**Polar metabolites of proliferating axenic Leishmania lainsoni amastigotes (HILIC negative mode)**

Amastigotes are the intracellular mammalian-stage form of Leishmania. Here they were produced axenically from an EGFP-tagged Leishmania lainsoni clone and grown in exponential phase in acidic, glucose-supplemented M199-based medium at pH 5.5 and 34 °C, mimicking the host phagolysosome. Equal numbers of cells were extracted and profiled by hydrophilic interaction LC-MS in negative ion mode.

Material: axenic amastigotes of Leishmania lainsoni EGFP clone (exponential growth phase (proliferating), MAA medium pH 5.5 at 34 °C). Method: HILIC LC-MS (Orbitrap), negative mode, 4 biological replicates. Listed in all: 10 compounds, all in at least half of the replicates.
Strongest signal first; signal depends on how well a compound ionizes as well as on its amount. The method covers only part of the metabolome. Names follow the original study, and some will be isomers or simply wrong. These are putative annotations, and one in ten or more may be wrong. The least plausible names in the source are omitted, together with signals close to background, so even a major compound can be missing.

rank,molecule
1,Aspartic acid
2,Glucose
3,Phosphate
4,Ribose
5,Allantoin
6,Taurine
7,UMP
8,Ribose 5-phosphate
9,Glycerol 3-phosphate
10,Uridine

Aspartate, glucose and phosphate give the strongest signals, followed by free ribose. The amastigote medium is supplemented with glucose, so some of the cell-associated glucose may come from the medium.